## Metabolites of tobacco and soybean rhizosphere soil from intercropped and monoculture fields (LC-MS, positive ion mode)

Soil clinging to the roots of tobacco (Nicotiana tabacum) and soybean (Glycine max) was sampled at harvest maturity from an intercropping field and from a tobacco monoculture. Intercropping with soybean has been proposed to suppress Fusarium root rot of tobacco through effects on soil microbes and metabolites. Extracts were analysed by untargeted reverse-phase LC-MS in positive ion mode, with all samples considered together.

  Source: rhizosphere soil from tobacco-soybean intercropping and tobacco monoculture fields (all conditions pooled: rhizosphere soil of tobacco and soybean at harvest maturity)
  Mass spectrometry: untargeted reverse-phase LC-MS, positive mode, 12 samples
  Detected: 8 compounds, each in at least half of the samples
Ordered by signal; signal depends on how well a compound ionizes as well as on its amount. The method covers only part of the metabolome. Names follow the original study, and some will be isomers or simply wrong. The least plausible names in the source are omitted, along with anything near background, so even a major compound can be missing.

Betaine; Proline; Phenylalanine; Nicotine; Tyrosine; Serine; Adenosine; Lumichrome: seen in 11 of 12.

Betaine and proline, both osmoprotectants made by plants and microbes, lead the list, alongside aromatic and other amino acids. Nicotine, the characteristic alkaloid of tobacco roots, is detected in these soils. Because positive-mode ionization efficiency varies widely between compounds, intensity rank is not a direct measure of abundance. The samples were collected two per replicate plot, so they are not all independent replicates.